== Small molecules in kitten (Felis catus) blood serum by reverse-phase LC-MS, negative ion mode ==

Blood was drawn after an overnight fast from young domestic cats (5–10 months old) that had been fed a commercial kitten diet for six weeks. Some of them received the diet supplemented with lactoferrin, an iron-binding milk glycoprotein with antimicrobial and immunomodulatory activity, at 500 or 1000 mg/kg. All animals are pooled here. The extracts were surveyed by untargeted liquid chromatography–mass spectrometry, with compounds assigned by database matching.

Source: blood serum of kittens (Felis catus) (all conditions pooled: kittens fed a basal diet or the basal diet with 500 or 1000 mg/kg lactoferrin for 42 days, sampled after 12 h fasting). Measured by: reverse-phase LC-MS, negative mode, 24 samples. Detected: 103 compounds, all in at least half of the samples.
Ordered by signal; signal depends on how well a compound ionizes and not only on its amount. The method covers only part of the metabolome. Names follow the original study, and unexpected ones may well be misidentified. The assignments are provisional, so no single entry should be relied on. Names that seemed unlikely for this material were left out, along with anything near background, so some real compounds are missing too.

LPC 18:2; Lactic acid; LPC 20:4; PC 18:0_18:2; PC 18:0_20:4; p-Cresol sulfate; LPC 22:6; 12-HETE; LPE 18:0; LPA 18:2; PC 18:1_18:2; Indoxyl sulfate; LPE 18:2; PC 16:0_18:2; LPC 17:0; gamma-Glutamylfelinylglycine; LPE 22:6; LPE 18:1; LPC 18:3; LPE O-18:1; 2-Hydroxybutyric acid; Tetradecanedioic acid; LPE 16:0; Arachidonic acid; Citric acid; LPE 20:4; 12,13-DiHOME.
Tryptophan; LPC 20:3; Hippuric acid; LPE O-16:1; Docosahexaenoic acid; Pseudouridine; LPC 14:0; LPC 20:2; Glucose; LPC O-18:1; LPE O-18:2; LPC 20:1; LPA 18:1; 9S,10R-DiHOME; Phenol sulfate; N-Acetylasparagine; Threonic acid; LPA 16:0; Allantoin; Sebacic acid; Isovalerylglycine; Azelaic acid; gamma-Glu-Gln; Indolelactic acid; LPC O-16:1; 5-HETE; Pyruvic acid.
Cortisol; Glyceric acid; Glutamine; 3-Hydroxydodecanoic acid; LPA 18:0; 3-Methoxy-4-hydroxyphenylglycol sulfate; Cortisone; 2-Methylbutyrylglycine; Docosapentaenoic acid; Ala-His; Hypoxanthine; Succinic acid; Glycerophosphocholine; Corticosterone; N-Acetylhistidine; LPC O-18:0; Guanosine; Uracil; Malic acid; Taurine; alpha-Linolenic acid; Histidine; Chenodeoxycholic acid; Myristoleic acid; N-Acetylphenylalanine; Acetylglycine; N-Acetylglutamic acid.
2-Oxoglutaric acid; LPE O-16:0; Cysteine-glutathione disulfide; Arginine; Uric acid; 4-Hydroxyproline; Threonine; Suberylglycine; Deoxycholic acid; N-Acetylaspartic acid; Undecanedioic acid; N-Acetylleucine; N-Acetylmethionine; Leu-Glu; Leu-Asp; N-Acetylvaline; Phenyllactic acid; 4-Ethylphenyl sulfate; N-Acetyltyrosine; Guanine; Pantothenic acid; Methylimidazoleacetic acid.

Lysophospholipids, especially lysophosphatidylcholines and lysophosphatidylethanolamines, dominate the negative-mode signal, alongside lactate and the gut-microbial uremic solutes p-cresol sulfate and indoxyl sulfate. gamma-Glutamylfelinylglycine is a precursor of felinine, a sulfur amino acid that is characteristic of cats and excreted in their urine. The samples were collected into EDTA tubes, so the material may in practice be closer to plasma than to serum.